Polar metabolites in mature milk of Saanen goats (Capra hircus), negative ion mode

Milk from Saanen dairy goats, collected at least two weeks after kidding, was extracted with cold methanol, acetonitrile and water. The extracts were analysed by hydrophilic interaction liquid chromatography coupled to high-resolution mass spectrometry in negative ion mode. The method targets small polar compounds such as organic acids, nucleosides, nucleotide sugars and phospholipids.

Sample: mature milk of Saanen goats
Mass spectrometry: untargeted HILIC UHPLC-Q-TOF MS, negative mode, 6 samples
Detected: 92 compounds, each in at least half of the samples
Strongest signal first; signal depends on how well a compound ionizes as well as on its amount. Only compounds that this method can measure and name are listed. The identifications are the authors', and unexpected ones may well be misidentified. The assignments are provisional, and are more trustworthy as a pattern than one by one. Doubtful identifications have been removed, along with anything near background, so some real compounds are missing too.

| rank | metabolite |
| --- | --- |
| 1 | Uridine |
| 2 | Allantoin |
| 3 | Palmitic acid |
| 4 | Oleic acid |
| 5 | UDP-glucose |
| 6 | Citric acid |
| 7 | Taurine |
| 8 | Malic acid |
| 9 | N-Acetylglucosamine 1-phosphate |
| 10 | UDP-N-acetylglucosamine |
| 11 | Inosine |
| 12 | Stearic acid |
| 13 | Glycerophosphoethanolamine |
| 14 | 2-Oxoglutaric acid |
| 15 | 4-Pyridoxic acid |
| 16 | Glutamic acid |
| 17 | 2-Hydroxyglutaric acid |
| 18 | Adenine |
| 19 | Orotic acid |
| 20 | GDP-fucose |
| 21 | PE 36:3 |
| 22 | GDP-mannose |
| 23 | Isoleucine |
| 24 | cis-Aconitic acid |
| 25 | Uric acid |
| 26 | Glycerol 3-phosphate |
| 27 | PC 36:3 |
| 28 | Serine |
| 29 | PC 34:2 |
| 30 | LPA 18:0 |
| 31 | Benzoic acid |
| 32 | Galactose 1-phosphate |
| 33 | Pentadecanoic acid |
| 34 | PE 36:2 |
| 35 | Galactose |
| 36 | PE 36:4 |
| 37 | PI 36:2 |
| 38 | LPE 18:2 |
| 39 | Deoxyinosine |
| 40 | 3'-Galactosyllactose |
| 41 | Valine |
| 42 | PC 36:4 |
| 43 | PE 34:2 |
| 44 | PI 16:0_18:1 |
| 45 | Ornithine |
| 46 | Carbamoylaspartic acid |
| 47 | Phosphoethanolamine |
| 48 | CMP |
| 49 | CDP-ethanolamine |
| 50 | N-Acetylneuraminic acid |
| 51 | LPE 18:1 |
| 52 | PE 38:5 |
| 53 | PS 18:0_18:2 |
| 54 | 3-Hydroxybutyric acid |
| 55 | Kynurenic acid |
| 56 | Cholesterol sulfate |
| 57 | Threonine |
| 58 | CMP-N-acetylneuraminic acid |
| 59 | Riboflavin |
| 60 | N2,N2-Dimethylguanosine |
| 61 | 2-Hydroxyisocaproic acid |
| 62 | Proline |
| 63 | Indoxyl sulfate |
| 64 | PI 38:5 |
| 65 | PC 34:3 |
| 66 | PI 38:4 |
| 67 | PE 34:3 |
| 68 | Isobutyrylglycine |
| 69 | 2-Hydroxybutyric acid |
| 70 | Arachidic acid |
| 71 | Pseudouridine |
| 72 | PE 34:1 |
| 73 | LPC 18:0 |
| 74 | N-Acetylglutamic acid |
| 75 | Pyridoxal |
| 76 | UDP-glucuronic acid |
| 77 | FA 13:0 |
| 78 | Hydroxyphenyllactic acid |
| 79 | PC 32:2 |
| 80 | LPE 16:0 |
| 81 | Hypotaurine |
| 82 | PE P-16:0/20:4 |
| 83 | Dihydroxyacetone phosphate |
| 84 | Disialyllactose |
| 85 | 2-Phosphoglyceric acid |
| 86 | Fucose |
| 87 | 3-Hydroxyoctanoic acid |
| 88 | Azelaic acid |
| 89 | N-Acetylglucosamine |
| 90 | Ascorbic acid |
| 91 | PS 18:0_20:4 |
| 92 | FA 24:1 |

Uridine and allantoin lead the list, with free long-chain fatty acids (palmitic, oleic, stearic), UDP-sugars, citrate and malate also strong. Orotic acid, typical of ruminant milk, is detected. Ionization efficiency differs between compounds, so ranks indicate signal strength rather than amount.